# Carotenoids and tocopherol in Merlot grape berries at harvest compared with early green berries, well-watered vines

Whole berries from irrigated, field-grown Merlot vines were sampled at harvest (E-L stage 38) and compared with early green berries about four weeks after flowering (E-L stage 31), in two seasons. Pigments and tocopherols were measured by C30 liquid chromatography with photodiode-array detection. During ripening the berry softens, colours, accumulates sugars and grows substantially. Its chloroplasts are also largely dismantled.

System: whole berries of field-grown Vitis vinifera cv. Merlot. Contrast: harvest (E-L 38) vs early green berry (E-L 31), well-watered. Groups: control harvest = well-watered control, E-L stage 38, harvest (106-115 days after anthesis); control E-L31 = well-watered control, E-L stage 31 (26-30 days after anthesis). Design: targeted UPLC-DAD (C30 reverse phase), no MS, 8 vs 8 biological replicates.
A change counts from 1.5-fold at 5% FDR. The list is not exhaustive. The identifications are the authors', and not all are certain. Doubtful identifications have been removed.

Of 10 compounds tested, 1 was higher and 8 lower in “control harvest” than in “control E-L31”.

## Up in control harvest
gamma-Tocopherol: 1.6×, 8/8 agree.

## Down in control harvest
Violaxanthin: 2.7×, 8/8 agree; Zeaxanthin: 2.6×, 8/8 agree; Neoxanthin: 2.6×, 8/8 agree; Lutein 5,6-epoxide: 2.2×, 8/8 agree; Antheraxanthin: 1.7×, 8/8 agree; beta-Carotene: 1.6×, 8/8 agree; Lutein: 1.6×, 8/8 agree; 9-cis-beta-Carotene: 1.6×, 8/8 agree.

Nearly all carotenoids are lower at harvest, with violaxanthin, zeaxanthin and neoxanthin falling most, while gamma-tocopherol rises. This fits the loss of photosynthetic plastids as the berry ripens. Values are per unit berry mass, and berries enlarge a great deal between these stages, so lower concentrations do not necessarily mean less pigment per berry.